# MGDG 36:6

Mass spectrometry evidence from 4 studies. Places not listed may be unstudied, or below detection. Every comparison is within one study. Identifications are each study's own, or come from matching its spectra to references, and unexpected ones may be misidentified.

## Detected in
seedling (Arabidopsis thaliana)	1 study
cultured cells (Chaetoceros tenuissimus)	1 study
seed (Chenopodium album)	1 study
seed (Chenopodium formosanum)	1 study
seed (Chenopodium quinoa)	1 study
leaf (Solanum lycopersicum)	1 study